**Colonic metabolites of diabetic male C57BL/6J mice given non-fermented celery juice versus untreated diabetic mice**

Male C57BL/6J mice with a model of type 2 diabetes received fresh, non-fermented celery juice for 4 weeks and were compared with untreated diabetic mice. Colonic contents were collected after a 12-hour fast and profiled by untargeted reverse-phase UHPLC-MS/MS in positive ion mode, with putative annotation against public databases.

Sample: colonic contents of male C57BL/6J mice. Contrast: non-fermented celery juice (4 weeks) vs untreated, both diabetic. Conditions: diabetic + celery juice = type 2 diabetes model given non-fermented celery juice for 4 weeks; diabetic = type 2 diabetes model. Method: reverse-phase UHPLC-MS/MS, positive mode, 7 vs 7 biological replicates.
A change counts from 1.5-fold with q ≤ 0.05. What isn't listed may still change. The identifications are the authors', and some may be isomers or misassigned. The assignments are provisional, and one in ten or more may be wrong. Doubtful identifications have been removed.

Of 132 compounds tested, none was higher and 4 lower in “diabetic + celery juice” than in “diabetic”.

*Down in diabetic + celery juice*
CAR 18:1: 6.3x; MG 18:2: 5.9x; Stearoyl ethanolamide: 2.7x; Oleoyl ethanolamide: 1.8x.

The four metabolites that passed as lower with the juice are all lipid-derived: an acylcarnitine (CAR 18:1), a linoleoyl monoacylglycerol, and the N-acylethanolamines stearoyl and oleoyl ethanolamide. Annotations are putative.